Title: TG 17:1_18:1_18:1

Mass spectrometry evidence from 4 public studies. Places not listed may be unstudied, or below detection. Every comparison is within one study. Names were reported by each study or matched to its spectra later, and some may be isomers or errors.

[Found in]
heart (Mus musculus) [1 study]
backfat (Sus scrofa) [1 study]
abdominal subcutaneous adipose tissue (Sus scrofa) [1 study]
perivascular adipose tissue (Sus scrofa) [1 study]
bone marrow adipose tissue (Sus scrofa) [1 study]
mesenteric adipose tissue (Sus scrofa) [1 study]
epicardial adipose tissue (Sus scrofa) [1 study]
omental adipose tissue (Sus scrofa) [1 study]
subcutaneous adipose tissue (Sus scrofa) [1 study]
intermuscular adipose tissue (Sus scrofa) [1 study]
mammary adipose tissue (Sus scrofa) [1 study]
pericardial adipose tissue (Sus scrofa) [1 study]
perirenal adipose tissue (Sus scrofa) [1 study]
retroperitoneal adipose tissue (Sus scrofa) [1 study]
spleen-associated adipose tissue (Sus scrofa) [1 study]

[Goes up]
HSV-1 infection (18 h) vs mock, in GM-CSF bone marrow-derived dendritic cells from C57BL/6J mice: 2× (n=5)